## Metabolites in Rhizopus microsporus var. rhizopodiformis culture supernatant after 48 h (reverse-phase LC-MS)

Rhizopus microsporus var. rhizopodiformis is a fungus found enriched in stool from people with metabolic dysfunction-associated steatotic liver disease. After 48 hours of liquid culture, the spent medium was extracted with methanol and profiled by untargeted reverse-phase LC-MS in both ionization modes. The work aimed to find fungus-derived metabolites, such as oxidized linoleic acid products, that could reach the liver and promote fat synthesis.

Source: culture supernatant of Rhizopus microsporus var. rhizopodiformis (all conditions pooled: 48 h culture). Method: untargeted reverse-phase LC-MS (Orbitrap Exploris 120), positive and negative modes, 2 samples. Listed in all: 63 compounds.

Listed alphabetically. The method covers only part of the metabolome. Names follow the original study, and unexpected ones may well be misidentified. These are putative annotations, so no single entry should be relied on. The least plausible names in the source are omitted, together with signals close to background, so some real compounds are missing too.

2-Hydroxy-3-methylpentanoic acid; Adenosine; Arginine; Caproic acid; Caprylic acid; Citramalic acid; Fructose; Glyceric acid; Histidine; Inosine; Isocitric acid; Isoleucine; Lactic acid; Lauric acid; Leu-Arg; Leu-Asn; Leu-His; Leu-Leu; Leu-Met; Leu-Val; Lys-Ala; Lys-Ile; Lys-Phe; Malic acid; Met-Glu.
Met-Phe; Met-Thr; myo-Inositol; Nicotinic acid; Palmitoleic acid; PC 18:2_18:2; PC 36:3; PE 16:0_18:3; PE 16:1_18:1; PE 18:2_18:2; Phe-Ala; Phe-Asn; Phe-Gln; Phe-Glu; Phe-Ile; Phe-Pro; Phe-Thr; Phe-Val; Phenylalanine; Pro-Ala; Pro-Arg; Pro-Gly; Pro-Phe; Pro-Pro; Pyroglutamylproline.
Pyroglutamylvaline; Pyruvic acid; Ribose; Ser-Leu; Ser-Phe; Serine; Thr-Phe; Trehalose; Tryptophan; Tyrosine; UMP; Uridine; Val-Ala.

The list is dominated by dipeptides and free amino acids, alongside central carbon intermediates such as pyruvic, lactic, malic and isocitric acids. Also detected are trehalose, a storage sugar typical of fungi, and intact phospholipids such as PC 18:2_18:2. Many of the peptides and sugars may come from the growth medium itself, not from fungal secretion.